## Negative-mode HILIC metabolite profile of human feces from cirrhosis patients with overt hepatic encephalopathy and healthy donors

Stool was collected from adults with cirrhosis during an active episode of overt hepatic encephalopathy, before and after a protocol of polyethylene glycol bowel lavage followed by three daily colonic infusions of washed donor microbiota, and from healthy stool donors. All patients also received lactulose and rifaximin, the standard treatments that lower gut-derived ammonia. This list pools every sample regardless of group and was acquired by hydrophilic-interaction chromatography in negative ion mode, which favours acids.

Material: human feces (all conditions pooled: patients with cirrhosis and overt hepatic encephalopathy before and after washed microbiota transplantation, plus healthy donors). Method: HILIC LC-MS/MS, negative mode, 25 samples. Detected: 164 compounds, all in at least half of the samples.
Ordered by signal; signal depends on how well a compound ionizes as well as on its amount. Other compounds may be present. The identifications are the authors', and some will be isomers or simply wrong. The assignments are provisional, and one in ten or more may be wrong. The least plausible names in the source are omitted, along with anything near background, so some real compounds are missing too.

- Cholesterol sulfate
- Oleic acid
- Palmitic acid
- Isodeoxycholic acid
- Butyric acid
- Isovaleric acid
- Stearic acid
- Pentadecanoic acid
- 7-Ketolithocholic acid
- 3-(3-Hydroxyphenyl)propanoic acid
- Uracil
- Hypoxanthine
- Lithocholic acid 3-sulfate
- 7-Ketodeoxycholic acid
- 2-Hydroxyisocaproic acid
- Leu-Val
- Hyodeoxycholic acid
- Leucine
- Myristic acid
- 2-Hydroxy-3-methylbutyric acid
- Propionic acid
- alpha-Linolenic acid
- Leu-Leu
- Pantothenic acid
- Hydrocinnamic acid
- Uridine
- Palmitoleic acid
- Thymine
- FA 20:1
- Ketoleucine
- Heptadecanoic acid
- Lactic acid
- Valine
- Arachidonic acid
- Picolinic acid
- Glutamic acid
- Taurodeoxycholic acid
- p-Cresol sulfate
- Enterolactone
- Thymidine
- Malic acid
- Stercobilin
- Pantoic acid
- Pyruvic acid
- Pyroglutamic acid
- Dehydrolithocholic acid
- Leu-Phe
- 9,10,11-Trihydroxy-12-octadecenoic acid
- 13-HODE
- Hydroxyphenyllactic acid
- Deoxyuridine
- Caproic acid
- 3-Methyl-2-oxobutanoic acid
- Desaminotyrosine
- 2-Hydroxybutyric acid
- N-Acetylmethionine
- Proline
- N-Acetylleucine
- Orotic acid
- N-Acetylphenylalanine
- FA 22:6
- Gly-Leu
- 2-Hydroxyglutaric acid
- Methylsuccinic acid
- Lauric acid
- N-Acetylaspartic acid
- Glycoursodeoxycholic acid
- Benzoic acid
- 1,7-Dimethyluric acid
- 4-Hydroxybenzoic acid
- N-Acetylmuramic acid
- 4-Hydroxyphenylpyruvic acid
- Taurine
- 3-Hydroxyisovaleric acid
- 3-Hydroxy-3-methylglutaric acid
- Kynurenic acid
- Isovalerylglycine
- 5-Hydroxyindoleacetic acid
- Indole-3-carboxaldehyde
- Glutaric acid
- Homovanillic acid
- Ferulic acid
- Met-Phe
- N-Acetylglucosamine
- 1,3,7-Trimethyluric acid
- Ala-Ala
- Indolelactic acid
- Phosphate
- (S)-3-Aminoisobutyric acid
- Quinic acid
- Dihydroferulic acid
- Acesulfame
- Ala-Ile
- 4-Hydroxycinnamic acid
- 3-Hydroxybutyric acid
- Glucuronic acid
- Pseudouridine
- Azelaic acid
- Phenol sulfate
- Glyceric acid
- Catechol
- Glu-Val
- Melibiose
- Glycine
- N-Acetylvaline
- 2-Aminobutyric acid
- Isobutyrylglycine
- N-Acetylneuraminic acid
- Ala-Glu
- Phe-Tyr
- Serine
- Malonic acid
- N-Acetylalanine
- Lys-Arg
- Indole-3-acetic acid
- Xanthosine
- Glycolic acid
- 3-Hydroxyanthranilic acid
- Deoxyguanosine
- myo-Inositol
- Gly-Val
- Ellagic acid
- Ala-Phe
- 3-Hydroxydecanoic acid
- 2-Oxoglutaric acid
- 1,5-Anhydroglucitol
- Dihydrouracil
- Lys-Ile
- Lys-Glu
- Capric acid
- LPE 18:2
- Ala-Pro
- 4-Acetamidobutanoic acid
- Deoxycytidine
- Glycolithocholic acid
- Allantoin
- Mannitol
- Pro-Val
- Pimelic acid
- Fumaric acid
- N-Acetylglutamine
- Citric acid
- Histidine
- Maltotriose
- Ala-Val
- Acetylglycine
- Ala-Gly
- Pro-Asn
- Gluconic acid
- Phenylacetylglutamine
- Lys-Val
- Phe-Asn
- Caprylic acid
- Cytosine
- Biliverdin
- Dihydroorotic acid
- Lactitol
- Gly-Pro
- Pro-Trp
- 1-Methyluric acid
- cis-Aconitic acid
- Lys-Asp
- Pro-Lys
- Carbamoylaspartic acid

Much of the top of the list consists of long-chain fatty acids, secondary bile acids formed by gut bacteria (isodeoxycholic, 7-ketolithocholic and sulfated lithocholic acid), and branched-chain fermentation products such as isovaleric and 2-hydroxyisocaproic acid. Because patients before and after treatment are pooled with healthy donors, the ranking mixes very different gut communities and laxative exposure. The 25 samples come from only 15 people, since each of the 10 patients was sampled twice.